# Metabolites in adult zebrafish intestine after 30 days of low-level ciprofloxacin exposure (positive-ion LC-MS)

Adult female AB-strain zebrafish were kept for 30 days, from 120 days post-fertilization, in water containing 5,000 ng/L ciprofloxacin, alongside an unexposed control group. Intestines were then collected, and each sample pooled the guts of five fish. Ciprofloxacin is a fluoroquinolone antibiotic that blocks bacterial DNA gyrase and topoisomerase IV, so chronic exposure is expected to disturb the gut microbiota as well as act on host tissue. Metabolites were surveyed by untargeted reverse-phase liquid chromatography–mass spectrometry in positive-ion mode.

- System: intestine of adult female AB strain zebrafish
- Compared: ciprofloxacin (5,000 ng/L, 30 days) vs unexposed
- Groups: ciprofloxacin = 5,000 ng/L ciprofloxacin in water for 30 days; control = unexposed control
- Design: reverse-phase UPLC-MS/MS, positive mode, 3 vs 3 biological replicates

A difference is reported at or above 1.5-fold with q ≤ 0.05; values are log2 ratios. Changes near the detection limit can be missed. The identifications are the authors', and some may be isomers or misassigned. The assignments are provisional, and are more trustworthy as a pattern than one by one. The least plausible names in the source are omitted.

Of 44 compounds tested, 1 was higher and none lower in “ciprofloxacin” than in “control”.

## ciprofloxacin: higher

| compound | log2 ratio | q |
| --- | --- | --- |
| Inosine | +3.8 | 0.003 |

Inosine, a purine nucleoside formed when AMP or adenosine is broken down, is higher in the exposed fish. Inosine also builds up quickly from ATP breakdown if tissue is handled slowly before freezing, and gut bacteria can produce it, so the difference may reflect host, microbial or handling sources. Identifications come from an untargeted database search.